Title: PC 18:0_18:0

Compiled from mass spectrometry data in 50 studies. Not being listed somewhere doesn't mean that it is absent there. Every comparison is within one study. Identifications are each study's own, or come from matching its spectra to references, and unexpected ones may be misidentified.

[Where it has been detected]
• blood serum (Mus musculus) — 4 studies
• liver (Mus musculus) — 4 studies
• blood plasma (Homo sapiens) — 3 studies
• blood plasma (Mus musculus) — 3 studies
• brain (Mus musculus) — 3 studies
• blood serum (Homo sapiens) — 2 studies
• striatum (Mus musculus) — 2 studies
• heart (Mus musculus) — 2 studies
• head (Drosophila melanogaster) — 1 study
• peripheral blood mononuclear cells (Homo sapiens) — 1 study
• HEK293 cells (Homo sapiens) — 1 study
• blood (Homo sapiens) — 1 study
• iPSC-derived brain organoids (Homo sapiens) — 1 study
• breast cancer xenograft (Homo sapiens with Mus musculus) — 1 study
• breast cancer xenograft (Homo sapiens with Mus musculus with Gallus gallus) — 1 study
• diabetic foot ulcer (Homo sapiens with Staphylococcus aureus) — 1 study
• gastric cancer cell lines (Homo sapiens) — 1 study
• Ramos cells (Homo sapiens) — 1 study
• glioblastoma xenograft (Homo sapiens with Mus musculus) — 1 study
• cerebral cortex (Homo sapiens) — 1 study
• Panc 10.05 cells (Homo sapiens) — 1 study
• breast cancer cell lines (Homo sapiens) — 1 study
• ISE6 cells (Ixodes scapularis) — 1 study
• ISE6 cells (Ixodes scapularis with Anaplasma phagocytophilum) — 1 study
• ISE6 cells (Ixodes scapularis with Borrelia burgdorferi) — 1 study
• ISE6 cells (Ixodes scapularis with Rickettsia buchneri) — 1 study
• heart left ventricle (Mus musculus) — 1 study
• bone marrow-derived osteoclasts (Mus musculus) — 1 study
• RAW264.7 cells (Mus musculus) — 1 study
• spleen B cells (Mus musculus) — 1 study
• MSIE cells (Mus musculus) — 1 study
• C2C12 cells (Mus musculus) — 1 study
• milk (Mus musculus) — 1 study
• lung (Mus musculus) — 1 study
• renal proximal tubule cells (Mus musculus) — 1 study
• embryonic stem cells (Mus musculus) — 1 study
• placenta (Mus musculus) — 1 study
• fetal serum (Mus musculus) — 1 study
• cerebral cortex (Mus musculus) — 1 study
• macrophages (Mus musculus) — 1 study
• blood serum (Rattus norvegicus) — 1 study
• backfat (Sus scrofa) — 1 study
• larva (Tenebrio molitor) — 1 study
• blubber (Tursiops truncatus) — 1 study

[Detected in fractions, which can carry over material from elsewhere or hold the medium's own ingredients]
• retina, photoreceptor outer segments (Danio rerio) — 1 study

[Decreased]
• calorie restriction (fasted overnight) vs ad libitum feeding (not fasted) [blood serum of 87-week-old female C57BL/6J mice]: 2.9× (n=8)
• calorie restriction in two meals (fasted overnight) vs ad libitum feeding (not fasted) [blood serum of 87-week-old female C57BL/6J mice]: 2.3× (n=8)
• 4 h time-restricted feeding (fasted overnight) vs ad libitum feeding (not fasted) [blood serum of 87-week-old female C57BL/6J mice]: 1.7× (n=7)
• 8 h time-restricted feeding (fasted overnight) vs ad libitum feeding (not fasted) [blood serum of 87-week-old female C57BL/6J mice]: 1.8× (n=7)
• postnatal day 56 vs postnatal day 21, vehicle-treated [mid-brain segment including basal ganglia of C57BL/6 mice]: 1.8× (n=6)